# Volatile organic compounds in faeces of healthy adults from Beijing

Stool from healthy volunteers was frozen, then thawed aliquots were sealed in headspace vials with an internal standard, and the volatiles were collected by solid-phase microextraction and identified by gas chromatography–mass spectrometry against a spectral library. These volunteers were the control group in a study of gut microbes and uraemic toxins in end-stage renal disease. Faecal volatiles come largely from bacterial fermentation of carbohydrate and protein in the colon, with additional input from diet.

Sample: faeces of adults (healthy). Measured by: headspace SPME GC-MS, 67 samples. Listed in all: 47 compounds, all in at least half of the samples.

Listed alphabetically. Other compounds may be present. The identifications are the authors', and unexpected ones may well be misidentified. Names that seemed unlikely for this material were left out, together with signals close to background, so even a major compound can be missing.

- 1-Butanol
- 1-Hexanol
- 1-Octen-3-ol
- 1-Propanol
- 2,3-Pentanedione
- 2,5-Dimethylpyrazine
- 2-Heptanone
- 2-Hexanone
- 2-Methylbutanal
- 2-Methylbutyric acid
- 2-Nonanone
- 2-Pentylfuran
- 2-Phenylethanol
- 3-Methyl-2-butanone
- 4-Ethylphenol
- Acetic acid
- Acetoin
- Acetone
- Benzaldehyde
- Butanone
- Butyric acid
- Caproic acid
- Diacetyl
- Dimethyl sulfone
- Dimethyl trisulfide
- Ethanol
- Eucalyptol
- Heptanal
- Hexanal
- Indole
- Isobutanol
- Isobutyric acid
- Isopentanol
- Isovaleraldehyde
- Isovaleric acid
- Methanethiol
- Methanol
- Methyl butyrate
- Methyl propionate
- Nonanal
- Octanal
- p-Cresol
- Phenol
- Phenylacetaldehyde
- Propionic acid
- Propyl butanoate
- Trimethylamine

The compounds detected include the short-chain fatty acids acetic, propionic and butyric acid, made when bacteria ferment fibre. Branched-chain acids (isobutyric, isovaleric and 2-methylbutyric acid), indole, p-cresol, phenol and 4-ethylphenol point to bacterial breakdown of amino acids. Sulfur volatiles such as methanethiol and dimethyl trisulfide are also present, and a few compounds such as eucalyptol probably come from food.